== Metabolite levels in A2780/DDP ovarian cancer cells after THEMIS2 knockdown, cisplatin, or both (positive-ion LC-MS) ==

Cisplatin-resistant A2780/DDP human ovarian cancer cells were left untreated, transfected with siRNA against THEMIS2, exposed to 10 µM cisplatin for 24 h, or transfected and then exposed to cisplatin. THEMIS2 is a signalling adaptor best known from immune cells that the study links to ovarian cancer progression and cisplatin resistance. Cisplatin kills cells mainly by crosslinking DNA. The untreated group received no control siRNA.

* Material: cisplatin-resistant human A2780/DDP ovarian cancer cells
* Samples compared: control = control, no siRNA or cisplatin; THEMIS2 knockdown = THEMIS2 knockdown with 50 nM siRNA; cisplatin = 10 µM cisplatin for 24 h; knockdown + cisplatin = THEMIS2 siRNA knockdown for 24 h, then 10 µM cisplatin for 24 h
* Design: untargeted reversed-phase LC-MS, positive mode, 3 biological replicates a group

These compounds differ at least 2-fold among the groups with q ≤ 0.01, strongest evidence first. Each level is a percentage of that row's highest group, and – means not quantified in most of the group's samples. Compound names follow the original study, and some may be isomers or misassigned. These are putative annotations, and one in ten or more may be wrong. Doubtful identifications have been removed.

SM 18:1;O2/16:0: control = 4, THEMIS2 knockdown = 9, cisplatin = 100, knockdown + cisplatin = 39; LPC 20:3: control = 100, THEMIS2 knockdown = 69, cisplatin = 8, knockdown + cisplatin = 11; N2,N2-Dimethylguanosine: control = 50, THEMIS2 knockdown = 100, cisplatin = 7, knockdown + cisplatin = 10; LPC 22:5: control = 100, THEMIS2 knockdown = 92, cisplatin = 10, knockdown + cisplatin = 14; LPC P-16:0: control = 100, THEMIS2 knockdown = 40, cisplatin = 9, knockdown + cisplatin = 18; Val-Tyr: control = 10, THEMIS2 knockdown = 11, cisplatin = 64, knockdown + cisplatin = 100; Pro-Asn: control = 59, THEMIS2 knockdown = 17, cisplatin = 93, knockdown + cisplatin = 100; LPC 18:1: control = 100, THEMIS2 knockdown = 60, cisplatin = 23, knockdown + cisplatin = 17; Ser-Lys: control = 20, THEMIS2 knockdown = 51, cisplatin = 22, knockdown + cisplatin = 100; Glucosamine: control = 88, THEMIS2 knockdown = 100, cisplatin = 13, knockdown + cisplatin = 25; S-Adenosylmethionine: control = 36, THEMIS2 knockdown = 21, cisplatin = 100, knockdown + cisplatin = 57; Pro-Tyr: control = 18, THEMIS2 knockdown = 23, cisplatin = 73, knockdown + cisplatin = 100; Putrescine: control = 100, THEMIS2 knockdown = 91, cisplatin = 18, knockdown + cisplatin = 19.
LPC 18:2: control = 100, THEMIS2 knockdown = 79, cisplatin = 24, knockdown + cisplatin = 32; Ile-Asp: control = 97, THEMIS2 knockdown = 100, cisplatin = 19, knockdown + cisplatin = 36; Phe-Glu: control = 29, THEMIS2 knockdown = 17, cisplatin = 59, knockdown + cisplatin = 100; Tyr-Val: control = 11, THEMIS2 knockdown = 15, cisplatin = 63, knockdown + cisplatin = 100; Deoxyadenosine: control = 19, THEMIS2 knockdown = 100, cisplatin = 9, knockdown + cisplatin = 30; Glu-Phe: control = 73, THEMIS2 knockdown = 100, cisplatin = 28, knockdown + cisplatin = 31; Phe-Asp: control = 37, THEMIS2 knockdown = 15, cisplatin = 50, knockdown + cisplatin = 100; LPC 20:4: control = 100, THEMIS2 knockdown = 99, cisplatin = 26, knockdown + cisplatin = 41; Asp-Val: control = 100, THEMIS2 knockdown = 97, cisplatin = 15, knockdown + cisplatin = 46; Tyr-Glu: control = 73, THEMIS2 knockdown = 100, cisplatin = 27, knockdown + cisplatin = 26; N-Acetyllysine: control = 64, THEMIS2 knockdown = 100, cisplatin = 30, knockdown + cisplatin = 37; CAR 5:0: control = 100, THEMIS2 knockdown = 68, cisplatin = 57, knockdown + cisplatin = 29; Glu-Leu: control = 71, THEMIS2 knockdown = 100, cisplatin = 17, knockdown + cisplatin = 33.
Met-Glu: control = 96, THEMIS2 knockdown = 100, cisplatin = 15, knockdown + cisplatin = 56; Trp-Asp: control = 68, THEMIS2 knockdown = 100, cisplatin = 16, knockdown + cisplatin = 50; Pantetheine 4'-phosphate: control = 28, THEMIS2 knockdown = 27, cisplatin = 78, knockdown + cisplatin = 100; Tyr-Asp: control = 100, THEMIS2 knockdown = 65, cisplatin = 19, knockdown + cisplatin = 59; Tyr-Lys: control = 100, THEMIS2 knockdown = 97, cisplatin = 22, knockdown + cisplatin = 63; CAR 18:1: control = 32, THEMIS2 knockdown = 54, cisplatin = 100, knockdown + cisplatin = 24; Ser-Glu: control = 37, THEMIS2 knockdown = 100, cisplatin = 18, knockdown + cisplatin = 32; gamma-Glu-Leu: control = 78, THEMIS2 knockdown = 100, cisplatin = 42, knockdown + cisplatin = 38; Glu-Pro: control = 70, THEMIS2 knockdown = 100, cisplatin = 33, knockdown + cisplatin = 40; LPE 18:1: control = 100, THEMIS2 knockdown = 46, cisplatin = 31, knockdown + cisplatin = 37; LPC 16:1: control = 100, THEMIS2 knockdown = 64, cisplatin = 32, knockdown + cisplatin = 30; Glycerophosphocholine: control = 58, THEMIS2 knockdown = 29, cisplatin = 65, knockdown + cisplatin = 100; LPC 14:0: control = 100, THEMIS2 knockdown = 52, cisplatin = 27, knockdown + cisplatin = 37.
Leu-Ser: control = 91, THEMIS2 knockdown = 100, cisplatin = 30, knockdown + cisplatin = 39; Dimethylarginine: control = 75, THEMIS2 knockdown = 100, cisplatin = 28, knockdown + cisplatin = 63; Phe-Gly: control = 65, THEMIS2 knockdown = 30, cisplatin = 53, knockdown + cisplatin = 100; Adenosine: control = 41, THEMIS2 knockdown = 54, cisplatin = 41, knockdown + cisplatin = 100; CAR 2:0: control = 45, THEMIS2 knockdown = 47, cisplatin = 87, knockdown + cisplatin = 100; SM 18:1;O2/24:1: control = 68, THEMIS2 knockdown = 50, cisplatin = 85, knockdown + cisplatin = 100.

Lysophosphatidylcholines such as LPC 20:3, LPC 22:5 and LPC P-16:0 are highest without cisplatin and low in both cisplatin-treated groups, as is putrescine. Sphingomyelin SM 18:1;O2/16:0 peaks in cells given cisplatin alone. Dipeptide annotations from untargeted LC-MS are tentative, since isomeric dipeptides are hard to tell apart.